Deoxycholic acid glucuronide

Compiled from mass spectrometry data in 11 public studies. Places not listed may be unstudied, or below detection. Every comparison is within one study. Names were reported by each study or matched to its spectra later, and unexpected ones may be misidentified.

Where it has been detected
blood plasma (Homo sapiens); 8 studies
blood serum (Homo sapiens); 3 studies
urine (Homo sapiens); 2 studies
feces (Homo sapiens); 1 study